Title: TG 14:0_18:1_18:1

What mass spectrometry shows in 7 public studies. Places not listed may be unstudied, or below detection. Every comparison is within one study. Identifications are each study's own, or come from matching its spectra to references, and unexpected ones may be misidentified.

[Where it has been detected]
• blood plasma (Homo sapiens): 2 studies
• salivary gland (Aedes aegypti): 1 study
• peripheral blood mononuclear cells (Homo sapiens): 1 study
• liver (Mus musculus): 1 study
• milk (Mus musculus): 1 study

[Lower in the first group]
• ACSL1 shRNA knockdown vs control shRNA [adipocytes differentiated in culture from Ovis aries preadipocytes]: 1.9x (n=6)